== Primary metabolites of Chlamydomonas reinhardtii cw15 cells after 6 h of nitrogen deprivation compared with time zero ==

Cell-wall-deficient Chlamydomonas reinhardtii (CC-400 cw15) was grown photomixotrophically in acetate-containing TAP medium with ammonium, then washed and moved to the same medium without a nitrogen source. Cells were quenched in cold methanol right after the transfer and again 6 hours later, and their primary metabolites were profiled by GC-TOF mass spectrometry. Nitrogen starvation in this alga slows growth and, from about 4 to 6 hours onward, starts the build-up of triacylglycerol oil. It also raises expression of enzymes that scavenge nitrogen from many sources, including purines.

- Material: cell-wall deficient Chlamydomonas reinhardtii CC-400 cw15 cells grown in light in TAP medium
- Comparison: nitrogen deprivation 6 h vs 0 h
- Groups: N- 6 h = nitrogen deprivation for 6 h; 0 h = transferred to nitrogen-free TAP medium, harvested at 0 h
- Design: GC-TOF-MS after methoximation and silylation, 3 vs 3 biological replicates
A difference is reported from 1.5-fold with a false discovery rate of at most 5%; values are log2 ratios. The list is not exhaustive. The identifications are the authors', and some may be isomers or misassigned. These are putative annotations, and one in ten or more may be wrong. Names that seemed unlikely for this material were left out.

Of 84 compounds compared, 1 was higher and 1 lower in “N- 6 h” than in “0 h”.

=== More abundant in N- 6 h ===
Guanine: +3.7, 3/3 agree, q=0.004.

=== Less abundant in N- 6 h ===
2-Isopropylmalic acid: -2.6, 3/3 agree, q=0.04.

Guanine is higher and 2-isopropylmalic acid, an intermediate of leucine biosynthesis, is lower. Each is a single name from an untargeted survey.